Metabolites in colonic contents of healthy male C57BL/6J mice (negative-ion LC-MS)

Colonic contents were collected from healthy, non-diabetic male C57BL/6J mice that served as the normal control group in a diet intervention study. The contents were freeze-dried, extracted with methanol and water, and profiled by untargeted reverse-phase UHPLC-MS/MS in negative ion mode. Annotations come from accurate mass and MS/MS matching against public databases, so they are putative.

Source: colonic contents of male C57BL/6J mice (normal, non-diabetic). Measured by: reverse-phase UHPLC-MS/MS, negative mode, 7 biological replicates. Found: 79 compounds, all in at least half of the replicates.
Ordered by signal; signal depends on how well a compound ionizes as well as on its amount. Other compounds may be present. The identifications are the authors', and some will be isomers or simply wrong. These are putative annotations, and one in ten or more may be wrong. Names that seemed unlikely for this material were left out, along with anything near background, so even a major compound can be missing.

Compound	Seen in
Deoxycholic acid	7/7
Cholic acid	7/7
Xanthine	7/7
Deoxyinosine	7/7
12alpha-Hydroxy-3-oxo-5beta-cholanoic acid	7/7
Tyrosine	7/7
LPE 18:0	7/7
12-Ketodeoxycholic acid	7/7
LPE 16:0	7/7
10-Hydroxystearic acid	7/7
N-Acetylneuraminic acid	7/7
Deoxyuridine	7/7
Glutamic acid	7/7
Phenylalanine	7/7
Tauro-beta-muricholic acid	7/7
Inosine	7/7
7-Ketodeoxycholic acid	7/7
Taurine	7/7
LPE 18:1	7/7
Thymidine	7/7
CAR 12:0	7/7
Lithocholic acid	7/7
Tryptophan	7/7
Chenodeoxycholic acid	7/7
12,13-DiHOME	7/7
Azelaic acid	7/7
Hypoxanthine	7/7
Uracil	7/7
Pantothenic acid	7/7
Citrulline	7/7
9-HODE	7/7
Uric acid	7/7
Uridine	7/7
Equol	7/7
FA 20:3	7/7
gamma-Glu-Leu	7/7
MG 16:0	5/7
Methionine	7/7
Ile-Pro	7/7
N-Acetylglucosamine	7/7
N-Acetylglutamic acid	7/7
Adenine	7/7
5-Hydroxyindoleacetic acid	7/7
gamma-Glu-Val	7/7
Glu-Phe	7/7
Phe-Pro	7/7
Valine	7/7
Hydroxyphenyllactic acid	7/7
Serine	7/7
Pro-Val	7/7
Betaine	7/7
Val-Val	7/7
Fucose	7/7
Tyr-Pro	7/7
Pro-Thr	7/7
2-Oxoglutaric acid	7/7
Arginine	7/7
Val-Ile	7/7
Guanosine	6/7
Ile-Ile	5/7
Glycocholic acid	7/7
Heptadecanoic acid	7/7
Urocanic acid	7/7
Ser-Ile	7/7
Phe-Thr	7/7
4-Hydroxybenzoic acid	7/7
Ala-Ile	5/7
Pro-Trp	7/7
Ile-Trp	7/7
Cytidine	7/7
Gly-Phe	7/7
Gln-Ile	6/7
Ala-Ser	7/7
Ser-Thr	6/7
Thr-Thr	4/7
N-Acetylleucine	4/7
Xanthosine	6/7
Glu-Ala	6/7
Phe-Ile	4/7

Bile acids lead the list, with deoxycholic acid and cholic acid at the top, followed by oxidized and secondary forms such as 12-ketodeoxycholic acid and lithocholic acid that arise from bacterial metabolism of host bile acids. Tauro-beta-muricholic acid, a bile acid typical of mice, is also present. Equol is a gut-bacterial product of soy isoflavones and most likely reflects the chow.